## Effect of overnight oligomycin on metabolites of wild-type human Ramos lymphoma cells

Oligomycin blocks mitochondrial ATP synthase, which slows the respiratory chain and forces cells to rely on glycolysis for ATP. Wild-type Ramos Burkitt lymphoma cells were cultured overnight with 1 µM oligomycin or without it, then washed, snap-frozen and profiled by untargeted LC-MS/MS. De novo pyrimidine synthesis depends on respiration, both through dihydroorotate dehydrogenase and through the supply of aspartate.

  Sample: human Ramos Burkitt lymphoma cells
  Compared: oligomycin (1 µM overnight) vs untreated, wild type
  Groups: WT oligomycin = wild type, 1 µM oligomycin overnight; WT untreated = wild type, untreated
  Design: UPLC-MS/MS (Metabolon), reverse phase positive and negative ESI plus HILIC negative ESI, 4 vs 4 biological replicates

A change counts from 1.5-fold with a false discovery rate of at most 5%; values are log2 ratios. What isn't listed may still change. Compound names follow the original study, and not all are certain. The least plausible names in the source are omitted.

Of 458 compounds compared, 19 were higher and 28 lower in “WT oligomycin” than in “WT untreated”.

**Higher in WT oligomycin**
  Pyruvic acid — +2.8, 4/4 agree
  Nicotinamide riboside — +1.9, 4/4 agree
  CAR 18:0 — +1.5, 4/4 agree
  Sedoheptulose 7-phosphate — +1.5, 4/4 agree
  CDP-ethanolamine — +1.5, 4/4 agree
  Sarcosine — +1.4, 4/4 agree
  1-Carboxyethyltyrosine — +1.3, 4/4 agree
  gamma-Glu-Ile — +1.3, 4/4 agree
  3-Methyl-2-oxovaleric acid — +1.3, 3/3 agree
  2-Hydroxyadipic acid — +1.2, 4/4 agree
  Ketoleucine — +1.1, 3/3 agree
  Cer 40:2;O2 — +1.1, 4/4 agree
  gamma-Glu-Leu — +1.1, 4/4 agree
  2-Aminoadipic acid — +1.1, 4/4 agree
  HexCer 18:2;O2/22:0 — +1.0, 4/4 agree
  4-Hydroxyglutamic acid — +0.9, 4/4 agree
  Lanthionine — +0.8, 4/4 agree
  N-Acetylglutamic acid — +0.8, 4/4 agree
  Glycine — +0.7, 4/4 agree

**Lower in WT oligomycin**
  Carbamoylaspartic acid — -8.5, 4/4 agree
  Orotic acid — -5.1, 4/4 agree
  2-Methylcitric acid or Homocitric acid — -2.5, 4/4 agree
  CAR 3:0 — -1.9, 4/4 agree
  LPI 16:0 — -1.7, 4/4 agree
  3-Hydroxyisobutyric acid — -1.5, 4/4 agree
  Glycerophosphoethanolamine — -1.5, 4/4 agree
  Glycerophosphoinositol — -1.5, 4/4 agree
  CAR 5:0 — -1.4, 4/4 agree
  Ethylmalonic acid — -1.2, 4/4 agree
  Homocysteine — -1.1, 4/4 agree
  PI 18:1_20:4 — -1.1, 4/4 agree
  Glycerophosphoglycerol — -1.1, 4/4 agree
  CAR 4:0 — -1.0, 4/4 agree
  LPI 18:1 — -1.0, 4/4 agree
  PI 16:1_18:1 — -1.0, 4/4 agree
  LPG 16:0 — -0.9, 4/4 agree
  N-Formylmethionine — -0.9, 4/4 agree
  PE 16:1_16:1 — -0.9, 3/3 agree
  N-Acetylputrescine — -0.9, 4/4 agree
  LPE 18:0 — -0.8, 4/4 agree
  LPE 16:0 — -0.8, 4/4 agree
  S-(1,2-Dicarboxyethyl)glutathione — -0.8, 4/4 agree
  N-Acetylalanine — -0.7, 4/4 agree
  LPC 16:0 — -0.7, 4/4 agree
  PI 16:0_18:1 — -0.6, 4/4 agree
  UDP-N-acetylglucosamine or UDP-N-acetylgalactosamine — -0.6, 4/4 agree
  Fumaric acid — -0.6, 4/4 agree

The strongest falls are in carbamoylaspartate and orotate, early intermediates of de novo pyrimidine synthesis, which fits the dependence of that pathway on mitochondrial respiration. Pyruvate rises about sevenfold and sedoheptulose 7-phosphate also increases, in line with a shift toward glycolysis and the pentose phosphate pathway. Several short-chain acylcarnitines (CAR 3:0, 4:0, 5:0) are lower.